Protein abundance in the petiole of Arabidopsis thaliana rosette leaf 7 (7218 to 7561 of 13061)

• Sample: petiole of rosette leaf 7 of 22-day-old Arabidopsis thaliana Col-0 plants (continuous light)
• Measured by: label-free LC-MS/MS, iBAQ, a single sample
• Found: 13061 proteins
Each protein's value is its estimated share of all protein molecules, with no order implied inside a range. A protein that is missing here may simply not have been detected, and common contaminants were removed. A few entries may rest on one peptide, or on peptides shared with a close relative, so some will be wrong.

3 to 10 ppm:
Metalloendoproteinase 3-MMP (3MMP); ABC transporter B family member 9 (ABCB9); ABC transporter G family member 19 (ABCG19); Protein ABIL1 (ABIL1); Palmitoyl-monogalactosyldiacylglycerol delta-7 desaturase, chloroplastic (ADS3); Probable ADP-ribosylation factor GTPase-activating protein AGD15 (AGD15); E3 ubiquitin-protein ligase AIP2 (AIP2); DNA N(6)-methyladenine demethylase ALKBH1A (ALKBH1A); Aluminum-activated malate transporter 5 (ALMT5); Receptor-like protein kinase ANXUR2 (ANX2); Primary amine oxidase 1 (AO1); Ubiquinol oxidase 1b, mitochondrial (AOX1B); Protein ALTERED PHOSPHATE STARVATION RESPONSE 1 (APSR1); AT-rich interactive domain-containing protein 5 (ARID5); ARO4; DNA-(apurinic or apyrimidinic site) endonuclease, chloroplastic (ARP); Actin-related protein 5 (ARP5); Actin-related protein 2/3 complex subunit 3 (ARPC3); SET domain-containing protein (At1g01920); Protein CER1-like 1 (At1g02190); AT1G06500 protein (At1g06500); Uncharacterized protein (At1g06510).
Uncharacterized protein (At1g07470); Thioredoxin-like 1-1, chloroplastic (At1g08570); non-specific serine/threonine protein kinase (At1g10380); At1g10990 (At1g10990); At1g11440 (At1g11440); rRNA biogenesis protein RRP36 (At1g12650); Exportin-1/Importin-beta-like domain-containing protein (At1g12930); Uncharacterized protein At1g15400 (At1g15400); F7H2.13 protein (At1g15790); Defective in cullin neddylation protein (At1g15860); Chaperone DnaJ-domain superfamily protein (At1g16680); RING-type domain-containing protein (At1g18470); (thale cress) hypothetical protein (At1g19170); Transducin/WD40 repeat-like superfamily protein (At1g20540); S-adenosyl-L-methionine-dependent methyltransferases superfamily protein (At1g24735); Large ribosomal subunit protein bL32m (At1g26740); At1g27000/T7N9_6 (At1g27000); Uncharacterized protein At1g27050 (At1g27050); Electron carrier/iron ion-binding protein (At1g32730); AAA-ATPase At1g43910 (At1g43910); SNARE associated Golgi protein family (At1g44960); Tetrapyrrole methylase domain-containing protein (At1g45110).
AT1G49010; (thale cress) hypothetical protein (At1g51580); Uncharacterized protein At1g54920 (At1g54920); (thale cress) hypothetical protein (At1g55830); Basic-leucine zipper (BZIP) transcription factor family protein (At1g58110); Mitochondrial transcription termination factor family protein (At1g62010); At1g64385 (At1g64385); At1g67862/At1g67862 (At1g67865); BTB/POZ domain-containing protein At1g67900 (At1g67900); Prolyl endopeptidase (At1g69020); (thale cress) hypothetical protein (At1g69680); NHL domain-containing protein (At1g70280); (thale cress) hypothetical protein (At1g71080); Chromosome-partitioning protein, putative (DUF639) (At1g71240); Sec14p-like phosphatidylinositol transfer family protein (At1g75170); GLYI7 (At1g80160); (thale cress) hypothetical protein (At1g80630); Uncharacterized protein (At2g01260); AT2G01710; Expressed protein (At2g16900); At2g17350 (At2g17350); At2g17540 (At2g17540).
Uncharacterized protein At2g18850 (At2g18850); Gls protein (DUF810) (At2g20010); Methyltransferase family protein (At2g26810); Presenilin-like protein At2g29900 (At2g29900); Putative tRNA pseudouridine synthase (At2g30320); Zinc finger CCCH domain-containing protein 29 (At2g40140); (thale cress) hypothetical protein (At2g40800); Protein kinase and PP2C-like domain-containing protein (At2g40860/At2g40870); Haloacid dehalogenase-like hydrolase (HAD) superfamily protein (At2g41250); (thale cress) hypothetical protein (At2g41945); Translation initiation factor eIF2B subunit delta (At2g44070); Putative extensin (At2g46630); Calcium-dependent phosphotriesterase superfamily protein (At2g47370); peptidyl-tRNA hydrolase (At3g03010); Uncharacterized protein (At3g03560); glucan endo-1,3-beta-D-glucosidase (At3g04010); Uncharacterized protein At3g06530 (At3g06530); PHD finger family protein (At3g08020); J domain-containing protein (At3g08910); Mitochondrial inner membrane protease subunit 2 (At3g08980); mRNA guanylyltransferase (At3g09100); Acid phosphatase/vanadium-dependent haloperoxidase-related protein (At3g12685).
AP-5 complex subunit zeta-1 (At3g15160); Gag1-like clamp domain-containing protein (At3g15770); AT3G17750; (thale cress) hypothetical protein (At3g19370); Probable polyamine transporter At3g19553 (At3g19553); (thale cress) hypothetical protein (At3g21290); Hydrophobic seed protein domain-containing protein (At3g22120); Transmembrane protein (At3g25805); Metal-dependent protein hydrolase (At3g49320); AP-3 complex subunit sigma (At3g50860); Serine/threonine-protein kinase RIO2 (At3g51270); At3g54290 (At3g54290); DNL-type domain-containing protein (At3g54826); D-aminoacid aminotransferase-like PLP-dependent enzymes superfamily protein (At3g54970); At3g55605 (At3g55605); (thale cress) hypothetical protein (At3g60670); Zinc knuckle (CCHC-type) family protein (At3g62330); AT3G62650; tRNA-dihydrouridine synthase (At3g63510); MEE50 (At4g00231); Serine/threonine-protein phosphatase 2A activator (At4g08960); Translation initiation factor IF-2, mitochondrial (At4g11160).
Uncharacterized protein AT4g13400 (At4g13400); Ypt/Rab-GAP domain of gyp1p superfamily protein (At4g13730); F-box/LRR-repeat protein At4g14096 (At4g14096); Uncharacterized protein At4g14342 (At4g14342); AT4G15010 protein (At4g15010); Alpha/beta-Hydrolases superfamily protein (At4g15955); Uncharacterized protein (At4g17540); AT4G25150; WEB family protein At4g27595, chloroplastic (At4g27595); ISI1 (At4g27750); Trichohyalin-like protein (DUF3444) (At4g27980); (thale cress) hypothetical protein (At4g28210); (thale cress) hypothetical protein (At4g31130); Core-2/I-branching beta-1,6-N-acetylglucosaminyltransferase family protein (At4g31350); HCF153 (At4g31560); Mitochondrial glycoprotein family protein (At4g31930); Neurochondrin family protein (At4g32050); Transducin/WD40 repeat-like superfamily protein (At4g35140); At4g36190 (At4g36190); Uncharacterized protein At4g36660 (At4g36660); Uncharacterized protein At4g36840 (At4g36840); (thale cress) hypothetical protein (At4g38260).
Phosphoglycerate mutase family protein (At4g38370); Thaumatin-like protein (At4g38670); Uncharacterized protein AT4g38760 (At4g38760); Putative tRNA (cytidine(32)/guanosine(34)-2'-O)-methyltransferase (At5g01230); Tetratricopeptide repeat (TPR)-like superfamily protein (At5g02130); Tetratricopeptide repeat (TPR)-like superfamily protein (At5g02590); S-protein homolog (At5g04047); AT5G05500; Uncharacterized protein (At5g08400); KRR1 small subunit processome component (At5g08420); GDSL esterase/lipase At5g18430 (At5g18430); Tetratricopeptide repeat (TPR)-like superfamily protein (At5g20190); Ran BP2/NZF zinc finger-like superfamily protein (At5g25490); Exostosin family protein (At5g25820); AT5G35690; Uncharacterized protein (At5g39090); Translation factor GUF1 homolog, mitochondrial (At5g39900); Uncharacterized protein (At5g44660); AT5G46840; (thale cress) hypothetical protein (At5g47310); (thale cress) hypothetical protein (At5g49220); Nodulin-like protein (At5g50630).
Chromosome transmission fidelity-like protein (At5g52220); Core-2/I-branching beta-1,6-N-acetylglucosaminyltransferase family protein (At5g57270); Uncharacterized protein At5g59500 (At5g59500); P-loop containing nucleoside triphosphate hydrolases superfamily protein (At5g61450); S-adenosyl-L-methionine-dependent methyltransferases superfamily protein (At5g63100); Autophagy-related protein 8d (ATG8D); Amino acid transporter AVT3A (AVT3A); Adenine/guanine permease AZG1 (AZG1); Beta-amylase 6 (BAM6); Bifunctional nuclease 2 (BBD2); Bet1-like SNARE 1-2 (BET12); BTB/POZ and MATH domain-containing protein 4 (BPM4); BRAP2 RING ZnF UBP domain-containing protein 2 (BRIZ2); ATP-dependent helicase BRM (BRM); Probable beta-D-xylosidase 5 (BXL5); bZIP transcription factor 29 (BZIP29); CBS domain-containing protein CBSX6 (CBSX6); Vacuolar fusion protein CCZ1 homolog A (CCZ1A); Protein ECERIFERUM 26-like (CER26L); CRM-domain containing factor CFM3B, chloroplastic (CFM3B); Protein CONSERVED ONLY IN THE GREEN LINEAGE 160, chloroplastic (CGL160); Probable ATP-dependent DNA helicase CHR12 (CHR12).
Polyadenylate-binding protein-interacting protein 7 (CID7); Thioredoxin-like protein CITRX, chloroplastic (CITRX); Casein kinase 1-like protein 10 (CKL10); Cytokinin dehydrogenase 1 (CKX1); Chorismate mutase 3, chloroplastic (CM3); Cycloeucalenol cycloisomerase (CPI1); RNA polymerase II C-terminal domain phosphatase-like 4 (CPL4); Calmodulin-binding receptor-like cytoplasmic kinase 3 (CRCK3); Putative cysteine-rich receptor-like protein kinase 23 (CRK23); Cold-responsive protein kinase 1 (CRPK1); Cytoplasmic tRNA 2-thiolation protein 2 (CTU2); Cyclin-H1-1 (CYCH1-1); Cytochrome P450 71B11 (CYP71B11); Cytochrome P450 71B19 (CYP71B19); Peptidyl-prolyl cis-trans isomerase CYP95 (CYP95); Protein DETOXIFICATION 2 (DTX2); Pentatricopeptide repeat-containing protein At1g19720 (DYW7); Protein EMBRYO SAC DEVELOPMENT ARREST 30 (EDA30); Enhanced ethylene response protein 5 (EER5); Elongator complex protein 5 (ELP5); emb1273; EMB2769.
Cytosolic endo-beta-N-acetylglucosaminidase 2 (ENGASE2); Ethylene response sensor 2 (ERS2); Expansin-like A2 (EXLA2); Exocyst complex component EXO84A (EXO84A); Expansin-A10 (EXPA10); Putative 1-phosphatidylinositol-3-phosphate 5-kinase FAB1D (FAB1D); Acyl-lipid omega-3 desaturase (cytochrome b5), endoplasmic reticulum (FAD3); Long-chain-alcohol oxidase FAO4B (FAO4B); Frataxin, mitochondrial (FH); Mitochondrial fission 1 protein B (FIS1B); Berberine bridge enzyme-like 3 (FOX1); Formamidopyrimidine-DNA glycosylase (FPG1); Formiminotransferase cyclodeaminase-like protein (FTCD-L); Alpha-(1,4)-fucosyltransferase (FUT13); D-aminoacyl-tRNA deacylase (GEK1); Guanine nucleotide-binding protein subunit gamma 1 (GG1); Indole-3-acetic acid-amido synthetase GH3.10 (GH3.10); Hydroxyacylglutathione hydrolase 1, mitochondrial (GLX2-1); WD repeat-containing protein GTS1 (GTS1); Histone deacetylase 9 (HDA9); Adenylylsulfatase HINT3 (HINT3); HVA22-like protein a (HVA22A).
HVA22-like protein c (HVA22C); Interactor of constitutive active ROPs 2, chloroplastic (ICR2); Translation initiation factor IF3-1, mitochondrial (IF3-1); Protein IQ-DOMAIN 30 (IQD30); Laccase-4 (IRX12); Protein IRREGULAR XYLEM 15 (IRX15); Ankyrin repeat-containing protein ITN1 (ITN1); Jasmonate-induced oxygenase 1 (JOX1); 3-ketoacyl-CoA synthase 3 (KCS3); 3-ketoacyl-CoA synthase 4 (KCS4); 3-ketoacyl-CoA synthase 8 (KCS8); Kinesin-like protein KIN-14D (KIN14D); Kinesin-like protein KIN-7D, mitochondrial (KIN7D); L-2-hydroxyglutarate dehydrogenase, mitochondrial (L2HGDH); Protein LONG AFTER FAR-RED 3 (LAF3); Lysine-specific histone demethylase 1 homolog 1 (LDL1); Lysine histidine transporter 1 (LHT1); Lipoyl synthase, chloroplastic (LIP1P); Alpha-aminoadipic semialdehyde synthase (LKR/SDH); LEAF RUST 10 DISEASE-RESISTANCE LOCUS RECEPTOR-LIKE PROTEIN KINASE-like 2.5 (LRK10L-2.5); Non-specific lipid transfer protein GPI-anchored 12 (LTPG12); LysM domain receptor-like kinase 3 (LYK3).
Protein LYK5 (LYK5); Mitotic spindle checkpoint protein MAD1 (MAD1); 65-kDa microtubule-associated protein 7 (MAP65-7); Microtubule-associated protein 70-2 (MAP70.2); DNA replication licensing factor MCM3 (MCM3); DNA replication licensing factor MCM6 (MCM6); DNA replication licensing factor MCM7 (MCM7); Mediator of RNA polymerase II transcription subunit 25 (MED25); Probable mediator of RNA polymerase II transcription subunit 26c (MED26C); Putative methylesterase 12, chloroplastic (MES12); pFDCC methylesterase MES16 (MES16); Methylesterase 18 (MES18); Protein-tyrosine-phosphatase MKP1 (MKP1); Protein MODIFIER OF SNC1 1 (MOS1); WD-40 repeat-containing protein MSI3 (MSI3); Probable hexosyltransferase MUCI70 (MUCI70); Transcription factor MYC2 (MYC2); Protein NDH-DEPENDENT CYCLIC ELECTRON FLOW 5 (NDF5); NAD(P)H-quinone oxidoreductase subunit T, chloroplastic (ndhT); DNA-directed RNA polymerase II subunit 4 (NRPB4); C2 domain-containing protein At1g53590 (NTMC2T6.1); Nudix hydrolase 9 (NUDT9).
Nuclear pore complex protein NUP133 (NUP133); Pentatricopeptide repeat-containing protein At5g59600 (PCMP-E1); Pentatricopeptide repeat-containing protein At5g48910 (PCMP-H38); Plant cysteine oxidase 4 (PCO4); Putative phospholipid:diacylglycerol acyltransferase 2 (PDAT2); PWWP domain-containing protein 1 (PDP1); Leucine-rich repeat receptor-like protein kinase PEPR1 (PEPR1); Peroxisome biogenesis protein 19-2 (PEX19-2); Phosphoglycerate mutase-like protein (PGM); Phytochrome B (PHYB); Plant intracellular Ras-group-related LRR protein 1 (PIRL1); Phospholipase A I (PLA1); Phosphatidyl-N-methylethanolamine N-methyltransferase (PLMT); Pectinesterase inhibitor 7 (PMEI7); Peroxisomal adenine nucleotide carrier 1 (PNC1); POLA3; Potassium transporter 4 (POT4); PsbP domain-containing protein 7, chloroplastic (PPD7); PRA1 family protein F1 (PRA1F1); Protein arginine N-methyltransferase 1.6 (PRMT16); Proteinaceous RNase P 3 (PRORP3); E3 ubiquitin-protein ligase PRT6 (PRT6).
Protein PSK SIMULATOR 1 (PSI1); Purine permease 14 (PUP14); Leucine-rich repeat receptor-like tyrosine-protein kinase PXC3 (PXC3); Protein RALF-like 32 (RALFL32); Protein RBL (RBL); Polyadenylate-binding protein RBP47C' (RBP47C'); RDL5; Putative DEAD-box ATP-dependent RNA helicase 29 (RH29); DEAD-box ATP-dependent RNA helicase 30 (RH30); FAD synthetase 2, chloroplastic (RIBF2); RecQ-mediated genome instability protein 1 (RMI1); Large ribosomal subunit protein P2w (RPP2D); Protein SHORT ROOT IN SALT MEDIUM 1 (RSA1); Reticulon-like protein B14 (RTNLB14); RCC1 domain-containing protein RUG3, mitochondrial (RUG3); Protein root UVB sensitive 1, chloroplastic (RUS1); Phosphoinositide phosphatase SAC4 (SAC4); Serine acetyltransferase 2 (SAT2); Subtilisin-like protease SBT2.5 (SBT2.5); Stomatal closure-related actin-binding protein 1 (SCAB1); Protein SCAR2 (SCAR2); Protein SCAR4 (SCAR4).
Exocyst complex component SEC5B (SEC5B); Seipin-2 (SEI2); Somatic embryogenesis receptor kinase 4 (SERK4); Serine hydroxymethyltransferase 7 (SHM7); Probable serine/threonine-protein kinase SIS8 (SIS8); S-type anion channel SLAH2 (SLAH2); Protein SMAX1-LIKE 2 (SMXL2); Protein SPIRRIG (SPI); Probable UDP-N-acetylglucosamine--peptide N-acetylglucosaminyltransferase SPINDLY (SPY); Sulfiredoxin, chloroplastic/mitochondrial (SRX); Transcription factor STKL1 (STKL1); SUN domain-containing protein 3 (SUN3); Sister chromatid cohesion 1 protein 4 (SYN4); Tryptophan aminotransferase-related protein 2 (TAR2); Probable aminotransferase TAT3 (TAT3); Protein trichome birefringence-like 18 (TBL18); Protein trichome birefringence-like 39 (TBL39); Transcription factor TCP14 (TCP14); THO complex subunit 7B (THO7B); Protein TIME FOR COFFEE (TIC); Translocase of chloroplast 120, chloroplastic (TOC120); Probable alpha,alpha-trehalose-phosphate synthase [UDP-forming] 10 (TPS10).
Probable alpha,alpha-trehalose-phosphate synthase [UDP-forming] 9 (TPS9); Arogenate dehydrogenase 1, chloroplastic (TYRAAT1); UDP-glycosyltransferase 71B2 (UGT71B2); UDP-glycosyltransferase 76E11 (UGT76E11); E3 ubiquitin-protein ligase UPL1 (UPL1); Vacuolar protein sorting-associated protein 2 homolog 1 (VPS2.1); Vacuolar protein sorting-associated protein 20 homolog 1 (VPS20.1); Vacuolar protein-sorting-associated protein 37 homolog 2 (VPS37-2); Wall-associated receptor kinase-like 8 (WAKL8); WRKY transcription factor 1 (WRKY1); DNA repair protein XRCC4 (XRCC4); Probable xyloglucan endotransglucosylase/hydrolase protein 16 (XTH16); Xyloglucan endotransglucosylase/hydrolase protein 20 (XTH20); Zinc finger protein ZOP1 (ZOP1).